TG 14:0_14:0_18:3

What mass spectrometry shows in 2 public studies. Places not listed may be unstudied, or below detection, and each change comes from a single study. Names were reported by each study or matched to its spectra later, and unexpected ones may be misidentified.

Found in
- cultured cells (Emiliania huxleyi)	1 study
- cultured cells (Emiliania huxleyi with Emiliania huxleyi virus)	1 study
- milk (Mus musculus)	1 study